## Change in monocropped white peony (Paeonia lactiflora) root metabolites over 60 days of autumn, positive-ion LC-MS

White peony roots are a medicinal crop containing paeoniflorin, paeonol and gallotannins. Monocropped peony plants in a Jiangxi field were sampled in September 2025 and again 60 days later. Root extracts were compared by untargeted reversed-phase LC-MS in positive ion mode.

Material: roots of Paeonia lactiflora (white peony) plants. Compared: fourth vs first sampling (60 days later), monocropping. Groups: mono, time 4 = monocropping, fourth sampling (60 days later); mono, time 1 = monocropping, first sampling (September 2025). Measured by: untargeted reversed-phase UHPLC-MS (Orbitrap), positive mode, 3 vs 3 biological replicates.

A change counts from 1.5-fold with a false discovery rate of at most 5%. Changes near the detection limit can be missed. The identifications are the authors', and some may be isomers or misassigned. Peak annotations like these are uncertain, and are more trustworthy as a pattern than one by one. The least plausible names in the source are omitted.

Of 46 compounds tested, 6 were higher and 15 lower in “mono, time 4” than in “mono, time 1”.

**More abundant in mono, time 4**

| Name | Fold change | Replicates agreeing | q |
| --- | --- | --- | --- |
| Methyl gallate | 2.4x | 3/3 | 7e-05 |
| 1,2,6-Tri-O-galloyl-beta-D-glucose | 1.9x | 3/3 | 3e-05 |
| UDP | 1.8x | 3/3 | 0.03 |
| Leucine | 1.6x | 3/3 | 0.0008 |
| Ascorbic acid | 1.6x | 3/3 | 0.003 |
| Phenylalanine | 1.6x | 3/3 | 0.0003 |

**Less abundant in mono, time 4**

| Metabolite | Fold change | Replicates agreeing | q |
| --- | --- | --- | --- |
| Pantothenic acid | 42x | 3/3 | 5e-06 |
| Glutamine | 23x | 3/3 | 2e-05 |
| Proline | 6.8x | 3/3 | 6e-05 |
| Arginine | 5.8x | 3/3 | 2e-06 |
| Paeonol | 5.8x | 3/3 | 4e-06 |
| Lysine | 5.3x | 3/3 | 2e-06 |
| LPE 18:1 | 4.7x | 3/3 | 2e-06 |
| MG 18:1 | 4.6x | 3/3 | 0.0002 |
| Methionine | 4.1x | 3/3 | 2e-06 |
| Threonine | 4x | 3/3 | 0.0005 |
| LPC 18:1 | 2.8x | 3/3 | 2e-05 |
| Lactiflorin | 2.5x | 3/3 | 2e-05 |
| Tyrosine | 2.3x | 3/3 | 2e-05 |
| Betulinic acid | 2x | 3/3 | 0.0009 |
| Histidine | 1.9x | 3/3 | 2e-05 |

Most free amino acids fall, led by glutamine, proline, arginine and lysine, though leucine and phenylalanine rise, and pantothenic acid drops steeply. Paeonol and lactiflorin also decline, while methyl gallate and trigalloylglucose rise. Intercropped roots change in a similar way over the same period.